Title: Nicotinic acid riboside

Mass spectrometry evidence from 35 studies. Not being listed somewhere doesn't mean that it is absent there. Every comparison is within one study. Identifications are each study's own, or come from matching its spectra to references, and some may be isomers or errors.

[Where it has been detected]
  blood serum (Mus musculus); 6 studies
  urine (Homo sapiens); 4 studies
  feces (Homo sapiens); 4 studies
  liver (Mus musculus); 3 studies
  feces (Mus musculus); 2 studies
  cecal contents (Mus musculus); 2 studies
  grain (Oryza sativa); 2 studies
  leaf (Amaranthus caudatus); 1 study
  seed (Amaranthus caudatus); 1 study
  leaf (Amaranthus cruentus); 1 study
  seed (Amaranthus cruentus); 1 study
  leaf (Amaranthus hypochondriacus); 1 study
  seed (Amaranthus hypochondriacus); 1 study
  taproot (Beta vulgaris); 1 study
  whole body (Drosophila melanogaster); 1 study
  feces (Felis catus); 1 study
  cultured cells (Hannaella zeae); 1 study
  colostrum (Homo sapiens); 1 study
  seed (Medicago truncatula); 1 study
  blood plasma (Mus musculus); 1 study
  embryonic stem cells (Mus musculus); 1 study
  placenta (Mus musculus); 1 study
  fetal serum (Mus musculus); 1 study
  cecal content (Rattus norvegicus); 1 study
  blood serum (Rattus norvegicus); 1 study
  cultured cells (Saccharomyces cerevisiae); 1 study
  grain (Triticum aestivum); 1 study
  leaf (Vitis vinifera); 1 study
  supragingival dental plaque (microbial community with Homo sapiens); 1 study

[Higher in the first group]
  antibiotic treatment vs untreated [feces of female C57BL/6J mice]: 3.6× (n=8)
  intraperitoneal nicotinamide riboside (500 mg/kg daily, 6 days) vs PBS [heart of male C57BL/6J mice]: 3.1× (n=6)
  nicotinamide riboside 3000 mg daily for 4 weeks vs baseline [urine of people with Parkinson's disease]: 160× (n=10)
  nicotinamide riboside vs placebo, both after 4 weeks [urine of people with Parkinson's disease]: 210× (n=10)

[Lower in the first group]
  Charles River (hyperparasitemia-susceptible) vs Jackson (resistant) vendor mice [blood serum of 7-week-old female C57BL/6 mice]: 1.5× (n=6)
  Envigo (hyperparasitemia-susceptible) vs Jackson (resistant) vendor mice [blood serum of 7-week-old female C57BL/6 mice]: 2.6× (n=6)
  Envigo (hyperparasitemia-susceptible) vs Jackson (resistant) vendor mice [cecal content of 7-week-old female C57BL/6 mice]: 2.6× (n=6)
  cultivar Hopi Red Dye vs Golden Giant [leaves of 2-month-old greenhouse-grown Amaranthus cruentus plants]: 1.7× (n=3)
  esca asymptomatic leaves vs healthy vines [leaves of field-grown Vitis vinifera 'Malvasia Fina' vines]: 1.5× (n=6)
  postnatal day 56 vs postnatal day 21, vehicle-treated [liver of C57BL/6 mice]: 2.8× (n=6)
  120 d storage at 12 °C vs at harvest [taproots of greenhouse-grown sugarbeet (Beta vulgaris) plants]: 2.1× (n=6)